## Phospholipids and a free fatty acid in colonic contents of uninfected female C57BL/6J mice

Colonic contents were taken from female C57BL/6J mice ten days after gavage with buffer alone, as controls in an oral Toxoplasma gondii infection study. This list covers a small set of phospholipids, lysophospholipids and a free fatty acid measured by untargeted reversed-phase LC-MS.

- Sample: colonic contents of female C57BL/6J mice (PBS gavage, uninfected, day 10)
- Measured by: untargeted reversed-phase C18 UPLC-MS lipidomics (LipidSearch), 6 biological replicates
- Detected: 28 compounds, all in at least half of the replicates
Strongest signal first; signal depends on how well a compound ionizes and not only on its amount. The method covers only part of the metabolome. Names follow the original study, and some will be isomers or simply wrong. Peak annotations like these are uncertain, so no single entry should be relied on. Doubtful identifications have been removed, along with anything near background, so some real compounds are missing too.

- FA 20:4
- PE 18:0_20:4
- PE 18:0_18:2
- PE 18:0_18:1
- PI 18:0_20:4
- PI 16:0_18:2
- PE 16:0_18:2
- LPG 16:0
- PS 18:0_18:2
- LPI 18:0
- PI 18:0_18:2
- PE 16:0_18:1
- PE 18:0_22:6
- PI 16:0_18:1
- PS 18:0_18:1
- LPI 16:0
- PE 18:1_18:2
- PG 16:0_18:1
- PS 18:0_20:4
- PE 16:0_20:4
- PE 16:0_22:6
- PE 18:1_20:4
- PI 18:0_20:3
- PS 18:0_22:6
- PE 18:0_18:0
- PE 16:0_16:0
- PE 16:0_16:1
- LPI 20:4

Free arachidonic acid (FA 20:4) heads the list. The phospholipids with 18:0 at one position and 20:4 or 18:2 at the other, such as PE 18:0_20:4, PE 18:0_18:2 and PI 18:0_20:4, resemble mammalian cell membranes and likely come partly from shed host cells.